== PE 18:1_18:1 ==

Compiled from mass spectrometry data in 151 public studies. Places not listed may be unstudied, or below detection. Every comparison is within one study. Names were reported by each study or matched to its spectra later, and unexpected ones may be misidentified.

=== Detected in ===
brain (Mus musculus)  8 studies
liver (Mus musculus)  5 studies
blood serum (Homo sapiens)  4 studies
colon (Mus musculus)  3 studies
cultured cells (Candida albicans)  2 studies
CHO-K1 cells (Cricetulus griseus)  2 studies
liver (Eleutheronema tetradactylum)  2 studies
HCT116 cells (Homo sapiens)  2 studies
HepG2 cells (Homo sapiens)  2 studies
breast milk (Homo sapiens)  2 studies
blood plasma (Homo sapiens)  2 studies
embryonic fibroblasts (Mus musculus)  2 studies
striatum (Mus musculus)  2 studies
heart (Mus musculus)  2 studies
hippocampus (Mus musculus)  2 studies
feces (Mus musculus)  2 studies
skin (Mus musculus)  2 studies
blood serum (Mus musculus)  2 studies
cerebral cortex (Mus musculus)  2 studies
grain (Oryza sativa)  2 studies
cultured cells (Saccharomyces cerevisiae)  2 studies
seed (Amaranthus caudatus)  1 study
seed (Amaranthus cruentus)  1 study
seed (Amaranthus hypochondriacus)  1 study
skin (Anas platyrhynchos)  1 study
embryo (Anopheles gambiae)  1 study
whole organism (Aphis gossypii)  1 study
taproot (Beta vulgaris)  1 study
brain (Bombus terrestris)  1 study
BmN cells (Bombyx mori)  1 study
jejunum (Bos grunniens)  1 study
jejunum (Bos grunniens with Escherichia coli)  1 study
jejunum (Bos grunniens with Escherichia coli with Pediococcus pentosaceus)  1 study
milk (Bos taurus)  1 study
whole organism (Caenorhabditis elegans)  1 study
seed (Camellia weiningensis)  1 study
cultured cells (Candida glabrata)  1 study
blood serum (Capra hircus)  1 study
uterus (Capra hircus)  1 study
seed (Coffea arabica)  1 study
CHO-K1 GS cells (Cricetulus griseus)  1 study
CHO-S cells (Cricetulus griseus)  1 study
CHO DG44 cells (Cricetulus griseus)  1 study
CHO-DXB11 cells (Cricetulus griseus)  1 study
whole adult (Drosophila melanogaster)  1 study
head (Drosophila melanogaster)  1 study
whole body (Drosophila melanogaster)  1 study
brain (Eleutheronema tetradactylum)  1 study
blood plasma (Gallus gallus)  1 study
blood plasma (Gallus gallus with Mycoplasma synoviae)  1 study
blood serum (Gallus gallus)  1 study
larva (Heligmosomoides polygyrus)  1 study
HEK293 cells (Homo sapiens)  1 study
HONE-1 cells (Homo sapiens)  1 study
HCCLM3 cells (Homo sapiens)  1 study
HEK293T cells (Homo sapiens)  1 study
colostrum (Homo sapiens)  1 study
A549 cells (Homo sapiens)  1 study
LIM1215 cells (Homo sapiens)  1 study
diabetic foot ulcer (Homo sapiens with Staphylococcus aureus)  1 study
NCI-H460 cells (Homo sapiens)  1 study
HEC-1-B cells (Homo sapiens)  1 study
tear fluid (Homo sapiens)  1 study
skin fibroblasts (Homo sapiens)  1 study
feces (Homo sapiens)  1 study
platelets (Homo sapiens)  1 study
N/TERT-1 cells (Homo sapiens)  1 study
glioma cells (Homo sapiens)  1 study
cortical organoids (Homo sapiens)  1 study
SH-SY5Y cells (Homo sapiens)  1 study
H1975 cells (Homo sapiens)  1 study
bronchial epithelial lining fluid (Homo sapiens)  1 study
sputum (Homo sapiens)  1 study
saliva (Homo sapiens)  1 study
urine (Homo sapiens)  1 study
B cells (Homo sapiens with Human gammaherpesvirus 4)  1 study
PC-3M cells (Homo sapiens)  1 study
patient-derived xenograft tumor (Homo sapiens with Mus musculus)  1 study
breast tumor (Homo sapiens)  1 study
meningioma (Homo sapiens)  1 study
MCF-7 cells (Homo sapiens)  1 study
MDA-MB-231 cells (Homo sapiens)  1 study
glioblastoma xenograft (Homo sapiens with Mus musculus)  1 study
OVCAR-8 cells (Homo sapiens)  1 study
786-O cells (Homo sapiens)  1 study
corpus callosum (Homo sapiens)  1 study
PANC-1 cells (Homo sapiens)  1 study
SW1990 cells (Homo sapiens)  1 study
Panc 10.05 cells (Homo sapiens)  1 study
ISE6 cells (Ixodes scapularis)  1 study
ISE6 cells (Ixodes scapularis with Anaplasma phagocytophilum)  1 study
ISE6 cells (Ixodes scapularis with Borrelia burgdorferi)  1 study
ISE6 cells (Ixodes scapularis with Rickettsia buchneri)  1 study
larva (Lysiphlebia japonica)  1 study
pupa (Lysiphlebia japonica)  1 study
gastrocnemius muscle (Mus musculus)  1 study
cecal contents (Mus musculus)  1 study
chondrocytes (Mus musculus)  1 study
EO771 cells (Mus musculus)  1 study
cancer-associated adipocytes (Mus musculus)  1 study
bone marrow-derived osteoclasts (Mus musculus)  1 study
hepatocellular carcinoma (Mus musculus)  1 study
skin wound (Mus musculus)  1 study
spleen B cells (Mus musculus)  1 study
inguinal white adipose tissue (Mus musculus)  1 study
MSIE cells (Mus musculus)  1 study
C2C12 cells (Mus musculus)  1 study
hepatocytes (Mus musculus)  1 study
milk (Mus musculus)  1 study
liver tumor (Mus musculus)  1 study
lung (Mus musculus)  1 study
renal proximal tubule cells (Mus musculus)  1 study
lens (Mus musculus)  1 study
lens fiber cells (Mus musculus)  1 study
CD8-positive T cells (Mus musculus)  1 study
embryonic stem cells (Mus musculus)  1 study
kidney (Mus musculus)  1 study
bone marrow-derived megakaryocytes (Mus musculus)  1 study
megakaryocytes (Mus musculus)  1 study
macrophages (Mus musculus)  1 study
retina (Mus musculus)  1 study
blood serum (Mus musculus with Babesia microti)  1 study
articular cartilage (Mus musculus)  1 study
cultured cells (Mycobacterium smegmatis)  1 study
skeletal muscle satellite cells (Ovis aries)  1 study
mycelium (Penicillium italicum)  1 study
cultured cells (Pseudomonas aeruginosa)  1 study
blood plasma (Rattus norvegicus)  1 study
cecal content (Rattus norvegicus)  1 study
blood serum (Rattus norvegicus)  1 study
liver (Rattus norvegicus)  1 study
intestine (Seriola dumerili)  1 study
tuber (Solanum tuberosum)  1 study
backfat (Sus scrofa)  1 study
placenta (Sus scrofa)  1 study
milk (Sus scrofa)  1 study
liver (Sus scrofa)  1 study
blood serum (Sus scrofa)  1 study
pupa (Telenomus remus)  1 study
larva (Tenebrio molitor)  1 study
fruiting body (Tremella fuciformis)  1 study
blubber (Tursiops truncatus)  1 study

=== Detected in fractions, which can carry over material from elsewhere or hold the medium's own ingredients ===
flight muscle, mitochondria (Drosophila melanogaster)  1 study
cultured cells, membranes (Escherichia coli)  1 study
cultured cells, membranes (Fusobacterium nucleatum)  1 study
Huh7 cells, Golgi apparatus (Homo sapiens)  1 study
brain, synaptic junctions (Mus musculus)  1 study
brain, crude synaptosomal fraction (Rattus norvegicus)  1 study
brain, synaptosomes (Rattus norvegicus)  1 study
brain, synaptic junctions (Rattus norvegicus)  1 study

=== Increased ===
critical vs non-critical COVID-19, in citrate blood plasma from adults: 2.2-fold (n=18)
day 3 vs day 1 of megakaryocyte differentiation, in megakaryocytes differentiated in culture with thrombopoietin from bone marrow cells of C57BL/6J mice: 13-fold (n=3)
day 7 vs day 1 of megakaryocyte differentiation, in megakaryocytes differentiated in culture with thrombopoietin from bone marrow cells of C57BL/6J mice: 13-fold (n=3)
pre-IBD (high-fat diet plus antibiotics) vs healthy control, in colon tissue of mice: 1.6-fold (n=6)
36-38 h vs 4-6 h after laying, dsGFP control embryos, in embryos laid by blood-fed Anopheles gambiae females: 1.7-fold (n=3)
palmitoleic acid (5 µM, 2 days) vs DMSO, in mouse EO771 breast cancer cells: 1.6-fold (n=3)
RIOK1 knockout vs control, in human HCCLM3 hepatocellular carcinoma cells: 3.8-fold (n=5)
high-fat diet vs normal control chow, in kidneys of 8-month-old female C57BL/6J mice: 1.6-fold (n=3)
high-fat diet vs control diet (17 weeks), Klb floxed mice, in liver of mice: 15-fold (n=6)
smoking cessation after 3 months vs continued cigarette smoke, 6 months, in lung of female ApoE-/- mice: 1.6-fold (n=9)
day 7 thrombopoietin culture vs freshly isolated day 0, in megakaryocytes from bone marrow of C57BL/6J mice: 6.4-fold (n=3)

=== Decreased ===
high-fat diet vs normal diet, in brain of mice: 3.2-fold (n=5)
DSS-induced colitis vs healthy control, in colon tissue of male C57BL/6 mice: 3-fold (n=6)
high sugar diet (7 days) vs control diet, both refed with glucose, in heads of adult male Drosophila melanogaster (w1118CS): 1.6-fold (n=5)
Pediococcus pentosaceus NQ0729 pretreatment vs none, both ETEC-challenged, in jejunum of yak calves: 3.1-fold (n=8)
FSG67 vs DMSO vehicle, both 7 days with thrombopoietin, in megakaryocytes from bone marrow of C57BL/6J mice: 6.4-fold (n=3)
Triacsin C vs DMSO vehicle, both 7 days with thrombopoietin, in megakaryocytes from bone marrow of C57BL/6J mice: 6.2-fold (n=3)
storage at 12 °C vs 5 °C, both for 40 d, in taproots of greenhouse-grown sugarbeet (Beta vulgaris) plants: 2.1-fold (n=6)
storage at 12 °C vs 5 °C, both for 120 d, in taproots of greenhouse-grown sugarbeet (Beta vulgaris) plants: 2.9-fold (n=6)